**Fruit volatiles of oriental melon (Cucumis melo) grafted on pumpkin rootstock versus self-grafted plants**

The oriental melon 'Qingxian Yangjiaocui' was grafted either onto a 'Ribenxuesong' pumpkin (Cucurbita maxima) rootstock or onto itself, and ripe fruit flesh was sampled 42 days after pollination. Volatiles were trapped from the headspace of pulp homogenate on a solid-phase microextraction fibre and identified by GC-MS against a spectral library. Rootstocks supply the scion with water, nutrients and signals and can alter fruit quality, including aroma.

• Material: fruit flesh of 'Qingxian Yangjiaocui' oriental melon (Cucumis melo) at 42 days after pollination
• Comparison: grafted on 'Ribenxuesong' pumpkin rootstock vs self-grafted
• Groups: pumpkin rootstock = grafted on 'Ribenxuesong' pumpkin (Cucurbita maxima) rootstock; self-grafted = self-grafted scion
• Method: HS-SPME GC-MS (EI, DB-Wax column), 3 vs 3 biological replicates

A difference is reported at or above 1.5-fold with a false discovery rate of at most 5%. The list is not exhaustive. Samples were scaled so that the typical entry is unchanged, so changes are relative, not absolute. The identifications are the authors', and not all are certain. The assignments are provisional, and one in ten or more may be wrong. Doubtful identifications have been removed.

Of 43 compounds compared, 1 was higher and none lower in “pumpkin rootstock” than in “self-grafted”.

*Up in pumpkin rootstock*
• trans,cis-2,6-Nonadien-1-ol	920-fold, 2/2 agree

trans,cis-2,6-Nonadien-1-ol, which rose sharply in fruit from plants on pumpkin rootstock, is a nine-carbon unsaturated alcohol with a green, cucumber-like odour, the kind of volatile formed from linolenic acid through the lipoxygenase pathway. It was barely detected in fruit from self-grafted plants. Identifications rest on library spectral matching and should be read as tentative.